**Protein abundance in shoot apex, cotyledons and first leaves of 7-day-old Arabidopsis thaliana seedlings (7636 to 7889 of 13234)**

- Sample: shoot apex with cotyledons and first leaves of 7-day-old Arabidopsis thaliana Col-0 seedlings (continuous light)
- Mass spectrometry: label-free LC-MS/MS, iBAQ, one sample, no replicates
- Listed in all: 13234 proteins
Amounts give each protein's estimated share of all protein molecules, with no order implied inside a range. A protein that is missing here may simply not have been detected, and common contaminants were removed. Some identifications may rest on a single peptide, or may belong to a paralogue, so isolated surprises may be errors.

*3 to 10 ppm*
gene	name
ADA2A	Transcriptional adapter ADA2a
ADF5	Actin-depolymerizing factor 5
AGO2	Protein argonaute 2
AHP5	Histidine-containing phosphotransfer protein 5
ALA7	Probable phospholipid-transporting ATPase 7
AMC9	Metacaspase-9
AMT1-4	Ammonium transporter 1 member 4
APX5	L-ascorbate peroxidase 5, peroxisomal
ARR4	Two-component response regulator ARR4
At1g02890	AAA+ ATPase domain-containing protein
At1g03260	VTT domain-containing protein
At1g04990	Zinc finger CCCH domain-containing protein 3
At1g05960	ARM repeat superfamily protein
At1g07650	Probable LRR receptor-like serine/threonine-protein kinase At1g07650
At1g12760	E3 ubiquitin-protein ligase At1g12760
At1g14170	F7A19.25 protein
At1g22750	Transmembrane protein
At1g24000	Uncharacterized protein At1g24000
At1g27050	Uncharacterized protein At1g27050
At1g29220	Transcriptional regulator family protein
At1g30570	Probable receptor-like protein kinase At1g30570
At1g31130	Polyadenylate-binding protein 1-B-binding protein
At1g32375	Probable FBD-associated F-box protein At1g32375
At1g32460	F5D14.24 protein
At1g54920	Uncharacterized protein At1g54920
At1g55265	Uncharacterized protein
At1g55830	(thale cress) hypothetical protein
At1g55880	cysteine synthase
AT1G56180	
At1g58025	DNA-binding bromodomain-containing protein
At1g71080	(thale cress) hypothetical protein
At1g71690	Uncharacterized protein
AT1G72040	
At1g74320	Probable choline kinase 2
At1g75190	Uncharacterized protein
At1g75420	UDP-Glycosyltransferase superfamily protein
At2g14825	UBP-type domain-containing protein
AT2G17240	
At2g20010	Gls protein (DUF810)
At2g25720	Uncharacterized protein
At2g26200	Methyltransferase type 12 domain-containing protein
At2g26470	Uncharacterized protein At2g26470
At2g30270	Protein LURP-one-related 7
At2g32910	Uncharacterized protein At2g32910
At2g37920	Uncharacterized protein At2g37920
At2g39170	(thale cress) hypothetical protein
At2g39270	Probable adenylate kinase 6, chloroplastic
At2g44360	Ecotropic viral integration site protein
At2g46320	Mitochondrial substrate carrier family protein
At2g48090	Uncharacterized protein
At3g01810	Uncharacterized protein At3g01810
At3g03305	Putative metallophosphoesterase At3g03305
At3g03560	Uncharacterized protein
AT3G11950	
At3g13510	(thale cress) hypothetical protein
At3g21390	Mitochondrial thiamine diphosphate carrier 1
At3g49725	GTP-binding protein At3g49725, chloroplastic
At3g51010	(thale cress) hypothetical protein
At4g00300	Malectin-like domain-containing protein
At4g02405	S-adenosyl-L-methionine-dependent methyltransferases superfamily protein
At4g11800	Uncharacterized protein AT4g11800
At4g12640	Uncharacterized protein At4g12640
At4g12770	Auxilin-related protein 2
AT4G17420	
At4g26160	Thioredoxin-like 2-1, chloroplastic
At4g26965	NADH dehydrogenase [ubiquinone] 1 alpha subcomplex subunit 12
At4g30780	ATP-dependent DNA helicase
At4g31115	DUF1997 family protein, putative (DUF1997)
At4g33945	Armadillo repeat-containing protein 6
AT4G36980	
At4g38760	Uncharacterized protein AT4g38760
At5g05950	(thale cress) hypothetical protein
At5g11010	Polynucleotide 5'-hydroxyl-kinase NOL9
At5g12190	Splicing factor 3B subunit 6-like protein
At5g12240	Uncharacterized protein
At5g13970	U5 small nuclear ribonucleoprotein TSSC4
At5g22080	Chaperone DnaJ-domain superfamily protein
At5g25240	Stress induced protein
At5g40670	Cystinosin homolog
At5g43720	rRNA-processing protein EFG1
At5g44410	Berberine bridge enzyme-like 27
At5g44860	(thale cress) hypothetical protein
AT5G46870	
At5g48970	Mitochondrial thiamine diphosphate carrier 2
AT5G51150	
At5g54540	Uncharacterized protein
At5g57100	Nucleotide-sugar uncharacterized transporter 1
At5g61310	Probable cytochrome c oxidase subunit 5C-3
At5g61660	AT5G61660 protein
At5g62950	DNA-directed RNA polymerase III subunit RPC9
AT5G64150	
At5g66900	Probable disease resistance protein At5g66900
ATJ6	Chaperone protein dnaJ 6
BRCC36B	
BZIP61	Basic leucine zipper 61
CAMRLK	Calmodulin-binding receptor kinase CaMRLK
CAT8	Cationic amino acid transporter 8, vacuolar
CKL5	Casein kinase 1-like protein 5
CKL8	Casein kinase 1-like protein 8
COL4	Zinc finger protein CONSTANS-LIKE 4
CSTF50	Cleavage stimulation factor subunit 50
CSTF64	Cleavage stimulating factor 64
CXE11	Probable carboxylesterase 11
DDR4	DDT domain-containing protein DDR4
DTX33	Protein DETOXIFICATION 33
DTX35	Protein DETOXIFICATION 35
EAAC	Probable envelope ADP,ATP carrier protein, chloroplastic
ELC	Protein ELC
EMB2453	Pentatricopeptide repeat-containing protein At4g39620, chloroplastic
ENAP1	Trihelix transcription factor ENAP1
ERV1	FAD-linked sulfhydryl oxidase ERV1
FOX5	Berberine bridge enzyme-like 7
FPG1	Formamidopyrimidine-DNA glycosylase
GDPD2	Glycerophosphodiester phosphodiesterase GDPD2
GT7	Putative glycosyltransferase 7
HAB1	Protein phosphatase 2C 16
HAM1	Histone acetyltransferase of the MYST family 1
HOP3	Hsp70-Hsp90 organizing protein 3
JMT	Jasmonate O-methyltransferase
L2HGDH	L-2-hydroxyglutarate dehydrogenase, mitochondrial
LAC11	Laccase-11
LHP1	Chromo domain-containing protein LHP1
LIP2P	Octanoyltransferase LIP2p, chloroplastic
LRK10L-2.5	LEAF RUST 10 DISEASE-RESISTANCE LOCUS RECEPTOR-LIKE PROTEIN KINASE-like 2.5
LSH4	Protein LIGHT-DEPENDENT SHORT HYPOCOTYLS 4
LTP7	Non-specific lipid-transfer protein 7
LTPG12	Non-specific lipid transfer protein GPI-anchored 12
MAPR4	Membrane-associated progesterone-binding protein 4
MED20A	Mediator of RNA polymerase II transcription subunit 20a
MED26C	Probable mediator of RNA polymerase II transcription subunit 26c
MED32	Mediator of RNA polymerase II transcription subunit 32
MFDR	NADPH:adrenodoxin oxidoreductase, mitochondrial
MMS19	MMS19 nucleotide excision repair protein homolog
NOP2B	26S rRNA (cytosine-C(5))-methyltransferase NOP2B
NPF5.11	Protein NRT1/ PTR FAMILY 5.11
NPF6.2	Protein NRT1/ PTR FAMILY 6.2
NRPB6A	DNA-directed RNA polymerases II, IV and V subunit 6A
NTMC2T6.1	C2 domain-containing protein At1g53590
O3L1	Protein OXIDATIVE STRESS 3 LIKE 1
PBL1	Probable serine/threonine-protein kinase PBL1
PER29	Peroxidase 29
PHR1	Protein PHOSPHATE STARVATION RESPONSE 1
POX1	Proline dehydrogenase 1, mitochondrial
PRP40B	Pre-mRNA-processing protein 40B
RABA1G	Ras-related protein RABA1g
RABA2D	Ras-related protein RABA2d
RBL4	RHOMBOID-like protein 4
RH25	DEAD-box ATP-dependent RNA helicase 25
RH44	Putative DEAD-box ATP-dependent RNA helicase 44
RIBF1	FAD synthetase 1, chloroplastic
RUK	Serine/threonine-protein kinase RUNKEL
RVE4	Protein REVEILLE 4
SAC1	Phosphatidylinositol-3-phosphatase SAC1
SCAR2	Protein SCAR2
SEC1A	Berberine bridge enzyme-like 1
SMXL2	Protein SMAX1-LIKE 2
SQE1	Squalene epoxidase 1
SULTR3;1	Sulfate transporter 3.1
SUVR5	Histone-lysine N-methyltransferase SUVR5
SWEET12	Bidirectional sugar transporter SWEET12
SYTF	
TAF12	Transcription initiation factor TFIID subunit 12
TBL13	Protein trichome birefringence-like 13
TCP3	Transcription factor TCP3
THO1	THO complex subunit 1
TIM17-3	Mitochondrial import inner membrane translocase subunit TIM17-3
TMKL1	Putative kinase-like protein TMKL1
TMN5	Transmembrane 9 superfamily member 5
TUN	UDP-glycosyltransferase TURAN
TYRAAT1	Arogenate dehydrogenase 1, chloroplastic
UBA1B	UBP1-associated proteins 1B
VAMP722	Vesicle-associated membrane protein 722
VPS28-1	Vacuolar protein sorting-associated protein 28 homolog 1
WDL6	Protein WVD2-like 6
YDA	Mitogen-activated protein kinase kinase kinase YODA

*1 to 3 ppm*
gene	name
AAE18	Probable acyl-activating enzyme 18, peroxisomal
ACS12	Probable aminotransferase ACS12
ALKBH1C	DNA N(6)-methyladenine demethylase ALKBH1C
APUM4	Pumilio homolog 4
ARP6	Actin-related protein 6
At1g13910	Leucine-rich repeat (LRR) family protein
At1g18610	Galactose oxidase/kelch repeat superfamily protein
At1g19990	Nucleolin
At1g23950	UPF0725 protein At1g23950
AT1G33330	
At1g34750	Probable protein phosphatase 2C 10
At1g44960	SNARE associated Golgi protein family
At1g57790	F-box/kelch-repeat protein At1g57790
AT1G65190	
At1g72740	Telomere repeat-binding factor 5
At1g73920	Partial AB-hydrolase lipase domain-containing protein
At2g03690	Ubiquinone biosynthesis protein COQ4 homolog, mitochondrial
At2g34090	MEE18
At2g36630	Sulfite exporter TauE/SafE family protein 4
At3g17300	(thale cress) hypothetical protein
At3g26730	RING/U-box superfamily protein
At3g51620	Uncharacterized protein At3g51620
At3g52120	SURP and G-patch domain-containing protein 1-like protein
At3g52220	(thale cress) hypothetical protein
At3g55960	(thale cress) hypothetical protein
AT4G01880	
At4g04750	Sugar transporter ERD6-like 14
At4g18230	UDP-N-acetylglucosamine transferase subunit ALG14
At4g20325	Ribonuclease H2 subunit B
At5g04520	3-oxoacyl-[acyl-carrier-protein] synthase-like protein
At5g08320	At5g08320
At5g10070	18S rRNA aminocarboxypropyltransferase
AT5G10200	
At5g13310	(thale cress) hypothetical protein
At5g17280	(thale cress) hypothetical protein
AT5G37530	
At5g61910	DCD (Development and Cell Death) domain protein
At5g63280	(thale cress) hypothetical protein
ATR3	NADPH-dependent diflavin oxidoreductase 1
CIP111	Calmodulin-interacting protein 111
CKB3	Casein kinase II subunit beta-3
CNGC18	Cyclic nucleotide-gated ion channel 18
CPK27	Calcium-dependent protein kinase 27
CST	Probable serine/threonine-protein kinase CST
CXE16	Probable carboxylesterase 16
CYP71B31	Cytochrome P450 71B31
DIT2-2	Dicarboxylate transporter 2.2, chloroplastic
EB1C	Microtubule-associated protein RP/EB family member 1C
EMB1270	Pentatricopeptide repeat-containing protein At3g18110, chloroplastic
FBP1	Folate-binding protein 1
FTIP3	FT-interacting protein 3
GLCAT14B	Beta-glucuronosyltransferase GlcAT14B
HDA9	Histone deacetylase 9
KIN5C	Kinesin-like protein KIN-5C
LSM1A	Sm-like protein LSM1A
MAP65-7	65-kDa microtubule-associated protein 7
MED6	Mediator of RNA polymerase II transcription subunit 6
MORF6	Multiple organellar RNA editing factor 6, mitochondrial
MTERF1	Transcription termination factor MTEF1, chloroplastic
MYC2	Transcription factor MYC2
NAT2	Nucleobase-ascorbate transporter 2
NRPC2	DNA-directed RNA polymerase III subunit 2
PBS1	Serine/threonine-protein kinase PBS1
PERK15	Proline-rich receptor-like protein kinase PERK15
PME53	Probable pectinesterase 53
PPAN	Peter Pan-like protein
PPRD2	Polyprenal reductase 2
PRMT16	Protein arginine N-methyltransferase 1.6
PSI1	Protein PSK SIMULATOR 1
PUB20	U-box domain-containing protein 20
RALF23	Rapid alkalinization factor 23
SAG101	Senescence-associated carboxylesterase 101
SFH3	Phosphatidylinositol/phosphatidylcholine transfer protein SFH3
sks10	
SRL1	Pre-mRNA splicing factor SR-like 1
SUC4	Sucrose transport protein SUC4
UGNT1	UDP-N-acetylglucosamine transporter UGNT1
VP22-1	Vacuolar protein sorting-associated protein 22 homolog 1
WNK6	Probable serine/threonine-protein kinase WNK6